**Negative-mode LC-MS metabolites in summer needles of Chinese cedar (Cryptomeria fortunei)**

Needles were collected from the middle canopy of young mature Chinese cedar trees in Nanjing, China, on a sunny early-July afternoon and extracted in aqueous methanol. The extracts were profiled by reverse-phase liquid chromatography-mass spectrometry in negative ion mode, which favours acidic and phenolic compounds. Chinese cedar is known for needles rich in flavonoids and terpenoids.

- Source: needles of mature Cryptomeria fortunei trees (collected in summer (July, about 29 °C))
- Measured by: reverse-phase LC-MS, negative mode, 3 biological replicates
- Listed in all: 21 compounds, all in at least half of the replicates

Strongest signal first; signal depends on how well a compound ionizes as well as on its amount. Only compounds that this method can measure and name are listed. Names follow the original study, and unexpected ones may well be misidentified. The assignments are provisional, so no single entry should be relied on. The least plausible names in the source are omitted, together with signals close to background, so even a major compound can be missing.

Isocitric acid; Ginkgetin; Hyperoside; 1-Kestose; Ascorbic acid; DGDG 16:0_18:2; 6-O-p-Coumaroylglucose; 2-Phosphoglyceric acid; Chlorogenic acid; UDP-glucose; Dehydroascorbic acid; Salicylic acid beta-D-glucoside; Vanillic acid; Rutin; Cryptochlorogenic acid.
Procyanidin B2; 3-Methyl-2-oxovaleric acid; Pseudouridine; Procyanidin B3; Amentoflavone; Tryptophan.

The strongest signals were isocitric acid, the biflavone ginkgetin and the flavonol glycoside hyperoside. Related phenolics include rutin, chlorogenic acid and procyanidins, and amentoflavone, another biflavone, was found lower in the ranking.